# Ovarian small molecules in goats from birth to six months (negative-ion LC-MS)

Whole ovaries were taken from female Jining Gray goats at four ages: shortly after birth, and at two, four and six months. Their extracts were profiled by reverse-phase LC-MS in negative ion mode. This breed reaches puberty at around two months and sexual maturity at three to four months. The series therefore spans the prepubertal, pubertal and early mature ovary.

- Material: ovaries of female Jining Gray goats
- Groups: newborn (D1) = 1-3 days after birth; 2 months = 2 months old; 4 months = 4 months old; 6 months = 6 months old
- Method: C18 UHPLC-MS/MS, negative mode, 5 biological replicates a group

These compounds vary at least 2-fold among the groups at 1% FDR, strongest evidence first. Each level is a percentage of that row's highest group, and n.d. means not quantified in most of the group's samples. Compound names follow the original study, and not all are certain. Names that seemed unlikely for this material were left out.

| Molecule | newborn (D1) | 2 months | 4 months | 6 months |
| --- | --- | --- | --- | --- |
| UDP-N-acetylgalactosamine | 100 | 8 | 13 | 8 |
| LPA 18:0 | 14 | 12 | 100 | 92 |
| LPC 14:0 | 100 | 73 | 32 | 34 |
| Phenylacetylglutamine | 15 | 30 | 100 | 74 |
| Indoxyl sulfate | 19 | 75 | 100 | 39 |
| Glutathione | 100 | 20 | 17 | 42 |
| UDP-glucose | 100 | 35 | 23 | 28 |
| gamma-Glu-Cys | 100 | 72 | 29 | 68 |
| 3-Hydroxybutyric acid | 31 | 76 | 100 | 70 |
| LPE 18:2 | 100 | 88 | 33 | 70 |
| LPC 22:6 | 100 | 86 | 41 | 44 |
| UMP | 100 | 42 | 48 | 56 |
| LPI 16:0 | 67 | 64 | 39 | 100 |
| LPE 22:6 | 99 | 100 | 56 | 50 |

UDP-N-acetylgalactosamine, UDP-glucose, glutathione and several lysophospholipids are highest in the newborn ovary. Indoxyl sulfate and phenylacetylglutamine are lowest at birth and peak at four months; both are derived from gut microbial metabolism and reach tissues through the blood. Whole ovaries contain blood, and their mix of follicles and stroma changes with age, both of which can shape such profiles.